# 2',3'-Cyclic GMP

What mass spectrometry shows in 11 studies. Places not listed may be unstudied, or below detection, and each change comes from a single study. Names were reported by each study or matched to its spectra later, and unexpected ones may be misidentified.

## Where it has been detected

* head (Drosophila melanogaster): 1 study
* feces (Homo sapiens): 1 study
* skin (Homo sapiens): 1 study
* ISE6 cells (Ixodes scapularis): 1 study
* ISE6 cells (Ixodes scapularis with Anaplasma phagocytophilum): 1 study
* ISE6 cells (Ixodes scapularis with Borrelia burgdorferi): 1 study
* ISE6 cells (Ixodes scapularis with Rickettsia buchneri): 1 study
* seed (Medicago truncatula): 1 study
* cecal contents (Mus musculus): 1 study
* feces (Mus musculus): 1 study
* cecal content (Rattus norvegicus): 1 study
* cultured cells (Saccharomyces cerevisiae): 1 study

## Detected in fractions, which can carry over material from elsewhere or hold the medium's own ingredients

* cell suspension culture, soluble fraction (Arabidopsis thaliana): 1 study
* cultured cells, culture medium (Enterococcus faecalis): 1 study
* cultured cells, culture medium (Klebsiella aerogenes): 1 study
* cultured cells, culture medium (Staphylococcus aureus): 1 study

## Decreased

* antibiotic treatment vs untreated — feces of female C57BL/6J mice — quantified only in control (n=8)
* acute wound edge day 7 vs unwounded skin — skin biopsies from the lower leg of older human adults — 1.8× (n=13)
* chronic venous ulcer edge vs unwounded skin — skin biopsies from the lower leg of older human adults — 4.3× (n=9)